== Allantoic acid ==

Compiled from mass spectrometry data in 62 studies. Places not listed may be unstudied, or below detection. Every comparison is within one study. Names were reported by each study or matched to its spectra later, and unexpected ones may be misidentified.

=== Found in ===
  blood serum (Mus musculus)  7 studies
  urine (Homo sapiens)  5 studies
  blood plasma (Mus musculus)  3 studies
  feces (Mus musculus)  3 studies
  leaf (Arabidopsis thaliana)  2 studies
  leaf (Arabidopsis thaliana with Pseudomonas syringae)  2 studies
  blood plasma (Homo sapiens)  2 studies
  blood serum (Homo sapiens)  2 studies
  liver (Mus musculus)  2 studies
  grain (Oryza sativa)  2 studies
  leaf (Amaranthus caudatus)  1 study
  seed (Amaranthus caudatus)  1 study
  leaf (Amaranthus cruentus)  1 study
  seed (Amaranthus cruentus)  1 study
  leaf (Amaranthus hypochondriacus)  1 study
  seed (Amaranthus hypochondriacus)  1 study
  leaf (Arachis hypogaea)  1 study
  root (Arachis hypogaea)  1 study
  shoot (Arachis hypogaea)  1 study
  taproot (Beta vulgaris)  1 study
  milk (Bos taurus)  1 study
  root (Brassica rapa)  1 study
  rectal contents (Capra hircus)  1 study
  pistil (Clematis)  1 study
  leaf (Cucumis sativus)  1 study
  hypocotyl (Cucurbita moschata)  1 study
  hypocotyl (Glycine max with Rhizoctonia solani)  1 study
  root (Glycine max)  1 study
  stem (Glycine max)  1 study
  leaf (Glycine soja)  1 study
  HEK293 cells (Homo sapiens)  1 study
  ascending aorta (Homo sapiens)  1 study
  leaf (Medicago sativa)  1 study
  root (Medicago sativa)  1 study
  seed (Medicago truncatula)  1 study
  fetal serum (Mus musculus)  1 study
  peritoneal macrophages (Mus musculus)  1 study
  blood plasma (Oryctolagus cuniculus)  1 study
  pod (Phaseolus vulgaris)  1 study
  leaf (Piper sarmentosum)  1 study
  flower (Piper sarmentosum)  1 study
  fruit (Piper sarmentosum)  1 study
  root (Piper sarmentosum)  1 study
  stem (Piper sarmentosum)  1 study
  root (Prunus mume with Prunus persica)  1 study
  root (Prunus mume)  1 study
  blood serum (Rattus norvegicus)  1 study
  leaf (Solanum tuberosum)  1 study
  leaf (Triticum aestivum)  1 study
  seed (Vicia faba)  1 study
  grassland soil (microbial community)  1 study
  pasture forage (microbial community)  1 study

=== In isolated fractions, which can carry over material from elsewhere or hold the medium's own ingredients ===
  cell suspension culture, soluble fraction (Arabidopsis thaliana)  1 study
  HCE-T cells, culture medium (Homo sapiens)  1 study
  cultured cells, culture medium (Lacticaseibacillus rhamnosus)  1 study

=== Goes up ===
  thoracic aortic aneurysm vs non-diseased aorta — surgically resected human ascending aorta tissue — 1.9-fold (n=21)
  calorie restriction (fasted overnight) vs ad libitum feeding (not fasted) — blood serum of 87-week-old female C57BL/6J mice — 1.5-fold (n=8)
  calorie restriction in two meals (fasted overnight) vs ad libitum feeding (not fasted) — blood serum of 87-week-old female C57BL/6J mice — 2-fold (n=8)
  antibiotic treatment vs untreated — feces of female C57BL/6J mice — quantified only in antibiotics (n=8)
  ecotype GS2 vs ecotype GS1, both with normal potassium — leaves of wild soybean (Glycine soja) seedlings — 1.8-fold (n=4)
  ecotype GS2 vs ecotype GS1, both under low potassium stress — leaves of wild soybean (Glycine soja) seedlings — 2.5-fold (n=4)
  P. syringae infection 12 h vs 0 h, Col-0 — rosette leaves of four-week-old Arabidopsis thaliana plants — 3.5-fold (n=6)
  cultivar Emerald Tassels vs Coral Fountain — leaves of 2-month-old greenhouse-grown Amaranthus caudatus plants — 1.8-fold (n=3)
  high-fat high-sucrose diet vs low-fat low-sucrose diet — liver of C57BL/6 mice — 3.2-fold (n=8)
  saline-alkali pasture vs non-saline pasture — natural mixed forage grasses from Qinghai alpine pasture — 5.8-fold (n=6)
  salt stress then 3-day recovery vs no salt — roots of hydroponically grown peanut (Arachis hypogaea cv. Luhua 14) seedlings — 2.3-fold (n=4)
  7 d drought vs well watered, cultivar Ganon 3 — roots of alfalfa (Medicago sativa) seedlings — 5.6-fold (n=6)
  5 d rewatering after drought vs drought, cultivar Ganon 3 — roots of alfalfa (Medicago sativa) seedlings — 3.2-fold (n=6)
  1 d rewatering after drought vs drought, cultivar WL168 — roots of alfalfa (Medicago sativa) seedlings — 1.9-fold (n=6)
  45 vs 30 days after anthesis, grain cultivar QiDou No.2 — developing seeds of Vicia faba — 520-fold (n=6)
  vegetable cultivar TongCanXian No.7 vs grain cultivar QiDou No.2, both at 30 days after anthesis — developing seeds of Vicia faba — 12-fold (n=6)
  salt stress then 3-day recovery vs no salt — shoots of hydroponically grown peanut (Arachis hypogaea cv. Luhua 14) seedlings — 2.3-fold (n=6)
  120 d storage at 12 °C vs at harvest — taproots of greenhouse-grown sugarbeet (Beta vulgaris) plants — 2.1-fold (n=6)

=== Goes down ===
  cultivar Hopi Red Dye vs Golden Giant — leaves of 2-month-old greenhouse-grown Amaranthus cruentus plants — 1.7-fold (n=3)
  postnatal day 56 vs postnatal day 21, vehicle-treated — liver of C57BL/6 mice — 2.5-fold (n=6)
  yogurt (fermented) vs non-fermented milk — lyophilized dairy products made from cow's milk — 8.1-fold (n=5)
  high-protein low-oil substitution line vs Suinong14 — roots of Glycine max plants at 85 days — 5-fold (n=6)
  1 d rewatering after drought vs drought, cultivar Ganon 3 — roots of alfalfa (Medicago sativa) seedlings — 1.7-fold (n=6)
  vegetable cultivar TongCanXian No.7 vs grain cultivar QiDou No.2, both at 45 days after anthesis — developing seeds of Vicia faba — 11-fold (n=6)
  ultra-processed diet vs unprocessed diet (2 weeks each, crossover) — urine (spot and 24-h) of adults in an inpatient feeding trial — 12-fold (n=20)